Metabolites in mouse bone marrow-derived macrophages given immune complexes plus LPS versus LPS alone (HILIC, negative ion mode)

Macrophages grown from the bone marrow of male C57BL/6 mice were stimulated with E. coli lipopolysaccharide (LPS) either alone or together with immune complexes made by mixing ovalbumin with a rabbit anti-ovalbumin antibody. Immune complexes engage Fc-gamma receptors, and combining them with a Toll-like receptor signal such as LPS is a classic way to drive a regulatory, IL-10-producing macrophage state. Polar metabolites were measured by untargeted hydrophilic-interaction LC-MS.

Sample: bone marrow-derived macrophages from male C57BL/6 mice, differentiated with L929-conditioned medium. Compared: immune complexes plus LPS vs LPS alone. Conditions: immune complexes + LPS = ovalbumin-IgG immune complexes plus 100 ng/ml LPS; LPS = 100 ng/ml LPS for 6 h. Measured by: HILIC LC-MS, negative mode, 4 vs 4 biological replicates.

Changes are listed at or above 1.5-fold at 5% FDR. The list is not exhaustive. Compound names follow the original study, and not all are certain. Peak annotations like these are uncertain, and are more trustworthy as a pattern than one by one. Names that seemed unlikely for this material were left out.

Of 41 compounds tested, none was higher and 1 lower in “immune complexes + LPS” than in “LPS”.

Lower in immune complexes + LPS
Metabolite,Fold change,Same direction in
IMP,3.3x,4/4

Inosine monophosphate (IMP), the first complete purine nucleotide made by de novo synthesis, is lower when immune complexes accompany LPS. The difference mainly reflects a rise in IMP in cells given LPS alone, which the immune complexes prevent.